PC 39:6

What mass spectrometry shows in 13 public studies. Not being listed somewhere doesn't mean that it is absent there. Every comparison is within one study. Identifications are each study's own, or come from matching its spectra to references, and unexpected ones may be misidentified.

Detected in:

blood plasma (Homo sapiens) [4 studies]
blood serum (Homo sapiens) [2 studies]
liver (Mus musculus) [2 studies]
heart (Mus musculus) [2 studies]
young adult (Caenorhabditis elegans) [1 study]
peripheral blood mononuclear cells (Homo sapiens) [1 study]
blood (Homo sapiens) [1 study]
gastrocnemius muscle (Mus musculus) [1 study]

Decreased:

liver of female mice fed a high-fat, high-fructose, cholesterol-rich diet | hepatocyte PGC-1α4 overexpression vs Alb-Cre control, females on MASLD diet | 1.6-fold (n=10)